# Acadesine

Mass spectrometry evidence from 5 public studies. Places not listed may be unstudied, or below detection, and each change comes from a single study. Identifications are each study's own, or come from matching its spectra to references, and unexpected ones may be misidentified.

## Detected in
- urine (Homo sapiens)	2 studies
- SCC13 cells (Homo sapiens)	1 study
- ascending aorta (Homo sapiens)	1 study
- cultured cells (Staphylococcus aureus)	1 study

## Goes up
- citZ deletion vs none, both in citB transposon mutant [Staphylococcus aureus Newman cells grown 12 h in TSB]: 1.9x (n=6)
- ccpE deletion vs none, both in citB transposon mutant [Staphylococcus aureus Newman cells grown 12 h in TSB]: 1.7x (n=6)